# Pyrraline

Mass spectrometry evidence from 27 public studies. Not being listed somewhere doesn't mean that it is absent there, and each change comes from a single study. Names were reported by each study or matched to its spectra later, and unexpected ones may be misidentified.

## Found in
* blood plasma (Homo sapiens): 7 studies
* blood serum (Homo sapiens): 5 studies
* urine (Homo sapiens): 2 studies
* breast milk (Homo sapiens): 2 studies
* milk (Bos taurus): 1 study
* feces (Felis catus): 1 study
* colostrum (Homo sapiens): 1 study
* patient-derived xenograft tumor (Homo sapiens with Mus musculus): 1 study
* feces (Homo sapiens): 1 study
* blood plasma (Mus musculus): 1 study
* lens (Mus musculus): 1 study
* lens fiber cells (Mus musculus): 1 study
* placenta (Mus musculus): 1 study
* blood serum (Mus musculus): 1 study
* fetal serum (Mus musculus): 1 study
* liver (Mus musculus): 1 study
* feces (Mus musculus): 1 study
* heart (Sus scrofa): 1 study

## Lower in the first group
* podophyllotoxin (20 mg/kg/day) vs control, in serum of Sprague-Dawley rats: 7.1x (n=7)
* antibiotic treatment vs untreated, in feces of female C57BL/6J mice: 2.3x (n=8)
* postnatal day 3 vs embryonic day 18, in lenses of wild-type C57BL/6J mice: 9x (n=4)
* postnatal day 9 vs postnatal day 6, in lenses of wild-type C57BL/6J mice: 1.5x (n=4)